# Serum lipidome of women with breast cancer before neoadjuvant chemotherapy

Serum was drawn from patients with locally advanced, operable breast cancer enrolled in a randomized neoadjuvant trial, before they began epirubicin/cyclophosphamide followed by docetaxel, with or without capecitabine. HER2-positive patients also received trastuzumab. Lipids were profiled by reversed-phase liquid chromatography with positive-mode mass spectrometry and reported as concentrations against internal standards.

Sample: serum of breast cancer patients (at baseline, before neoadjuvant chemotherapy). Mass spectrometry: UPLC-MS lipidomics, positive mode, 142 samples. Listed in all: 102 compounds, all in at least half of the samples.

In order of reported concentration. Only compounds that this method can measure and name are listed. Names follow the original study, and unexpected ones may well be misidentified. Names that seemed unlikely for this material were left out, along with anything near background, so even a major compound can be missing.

rank	molecule	detected_in
1	TG 16:0_18:1_18:1	142/142
2	TG 16:0_18:1_18:2	142/142
3	PC 34:2	142/142
4	PC 36:2	142/142
5	PC 36:4	142/142
6	PC 34:1	142/142
7	PC O-36:5 or PE O-39:5	142/142
8	PC O-34:3 or PE O-37:3	142/142
9	PC 35:2	142/142
10	TG 14:0_18:1_18:1 or TG 16:0_16:1_18:1	142/142
11	TG 16:0_16:0_18:1	142/142
12	PC 38:4	142/142
13	TG 16:1_18:1_18:2 or TG 16:0_18:2_18:2	142/142
14	TG 18:1_18:1_18:2	142/142
15	PC O-34:1 or PE O-37:1	142/142
16	PC 38:6	142/142
17	TG 18:1_18:1_18:1	142/142
18	PC 33:1 or PE 36:1	142/142
19	PC 36:3	142/142
20	TG 50:3	142/142
21	PC 33:2 or PE 36:2	142/142
22	SM 18:1;O2/16:0	142/142
23	TG 16:0_18:1_20:1 or TG 18:0_18:1_18:1	142/142
24	TG 16:0_18:0_18:1	142/142
25	TG 14:0_16:0_18:1	142/142
26	PC 36:1	142/142
27	PC 38:5	142/142
28	PC 38:3	142/142
29	SM 18:1;O2/24:1	142/142
30	LPC 18:2	142/142
31	LPC 18:0	142/142
32	PC 40:6	142/142
33	TG 48:2	142/142
34	LPC 18:1	142/142
35	PC 36:5	142/142
36	SM 18:1;O2/22:0	142/142
37	TG 54:5	142/142
38	TG 51:2	142/142
39	PE 38:4 or PC 35:4	142/142
40	PC 32:1	142/142
41	PE 40:6	142/142
42	TG 14:0_16:0_16:0 or TG 12:0_16:0_18:0	142/142
43	PC 32:0	142/142
44	TG 14:0_16:0_18:0	142/142
45	SM 18:1;O2/18:0	142/142
46	TG 56:7	142/142
47	TG 56:6	142/142
48	TG 46:1	142/142
49	TG 56:5	142/142
50	SM 18:1;O2/24:0	142/142
51	TG 52:5	142/142
52	SM 18:1;O2/22:1	142/142
53	SM 18:1;O2/20:0	142/142
54	TG 54:6	142/142
55	TG 53:3	142/142
56	TG 16:0_16:0_18:0	142/142
57	SM 18:1;O2/23:0	142/142
58	LPC 20:4	142/142
59	TG 48:3	142/142
60	SM 18:1;O2/16:1	142/142
61	TG 51:3	142/142
62	TG 50:4	142/142
63	TG 49:1	142/142
64	SM 18:1;O2/23:1	142/142
65	SM 18:1;O2/18:1	142/142
66	TG 49:2	142/142
67	SM 18:1;O2/14:0	142/142
68	PC O-34:2	142/142
69	TG 46:2	142/142
70	TG 44:0	142/142
71	TG 17:0_18:1_18:1	142/142
72	SM 18:1;O2/21:0	142/142
73	PC 32:2	142/142
74	PC 38:2	142/142
75	TG 18:1_18:1_20:1	142/142
76	TG 54:1	142/142
77	TG 44:1	142/142
78	LPC 16:1	142/142
79	TG 47:1	142/142
80	PC 40:7	142/142
81	TG 49:0	142/142
82	TG 54:7	142/142
83	TG 17:1_18:1_18:2	142/142
84	PC O-32:0	142/142
85	TG 47:0	142/142
86	LPC 14:0	142/142
87	PC O-38:5	142/142
88	TG 16:0_18:0_18:0	142/142
89	PC 40:5	142/142
90	PC O-36:3	142/142
91	TG 42:0	142/142
92	TG 45:0	142/142
93	TG 58:6	142/142
94	TG 51:4	142/142
95	TG 52:6	142/142
96	TG 50:5	141/142
97	LPC O-16:0	142/142
98	TG 44:2	142/142
99	PC O-40:4	142/142
100	TG 42:1	142/142
101	TG 49:3	142/142
102	SM 18:1;O2/25:2	142/142

Triacylglycerols carrying palmitic and oleic or linoleic chains, TG 16:0_18:1_18:1 and TG 16:0_18:1_18:2, lead the list, followed by the common phosphatidylcholines PC 34:2, PC 36:2 and PC 36:4. Samples were taken without fasting, so triacylglycerol levels partly reflect recent meals.